## N-Lactoyl isoleucine

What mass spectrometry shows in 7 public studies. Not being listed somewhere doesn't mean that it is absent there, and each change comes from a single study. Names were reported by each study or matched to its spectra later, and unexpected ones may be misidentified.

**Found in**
blood plasma (Homo sapiens) | 1 study
colostrum (Homo sapiens) | 1 study
feces (Homo sapiens) | 1 study
gastrocnemius muscle (Mus musculus) | 1 study
blood plasma (Mus musculus) | 1 study
brain (Mus musculus) | 1 study

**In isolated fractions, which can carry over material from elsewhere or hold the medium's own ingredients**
MSIE cells, culture medium (Mus musculus) | 1 study

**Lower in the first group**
culture medium (<3 kDa fraction) of immortalized mouse small intestinal epithelial (MSIE) cells; 2 mM butyrate (2 days) vs untreated: 1.9× (n=4)